3'-Sialyl-N-acetyllactosamine

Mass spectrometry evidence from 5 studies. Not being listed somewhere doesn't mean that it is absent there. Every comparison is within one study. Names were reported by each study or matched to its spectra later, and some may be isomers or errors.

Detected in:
  urine (Homo sapiens) — 3 studies
  feces (Homo sapiens) — 1 study
  breast milk (Homo sapiens) — 1 study